**HexCer 38:1;O2**

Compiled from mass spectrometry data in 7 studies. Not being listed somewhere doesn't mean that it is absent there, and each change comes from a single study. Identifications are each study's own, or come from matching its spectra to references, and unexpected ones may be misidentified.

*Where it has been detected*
- heart left ventricle (Homo sapiens): 1 study
- blood serum (Homo sapiens): 1 study
- breast milk (Homo sapiens): 1 study
- blood plasma (Homo sapiens): 1 study
- gastrocnemius muscle (Mus musculus): 1 study
- brown adipose tissue (Mus musculus): 1 study
- eye (Mus musculus): 1 study